## PS 38:3

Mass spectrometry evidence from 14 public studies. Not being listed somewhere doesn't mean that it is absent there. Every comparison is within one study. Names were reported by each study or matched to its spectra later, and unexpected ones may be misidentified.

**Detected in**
liver (Mus musculus): 2 studies
wing (Bombyx mori): 1 study
CHO-K1 cells (Cricetulus griseus): 1 study
foreskin fibroblasts (Homo sapiens): 1 study
skeletal muscle (Homo sapiens): 1 study
heart left ventricle (Homo sapiens): 1 study
A549 cells (Homo sapiens): 1 study
urine (Homo sapiens): 1 study
esophageal squamous cell carcinoma cells (Homo sapiens): 1 study
C2C12 cells (Mus musculus): 1 study
hepatocytes (Mus musculus): 1 study
heart (Mus musculus): 1 study
leaf (Solanum lycopersicum): 1 study

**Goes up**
human A549 lung carcinoma cells | Newcastle disease virus infection (MOI 3, 24 h) vs mock | 1.6× (n=5)